## PC 38:8

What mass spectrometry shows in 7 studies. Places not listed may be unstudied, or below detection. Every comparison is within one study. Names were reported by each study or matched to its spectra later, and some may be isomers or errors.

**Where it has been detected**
• wing (Bombyx mori) — 1 study
• young adult (Caenorhabditis elegans) — 1 study
• copepodite (Calanus helgolandicus with Calanus finmarchicus) — 1 study
• blood plasma (Gadus morhua) — 1 study
• heart (Mus musculus) — 1 study
• ovary (Mytilus edulis) — 1 study
• testis (Mytilus edulis) — 1 study
• ocean water column (microbial community) — 1 study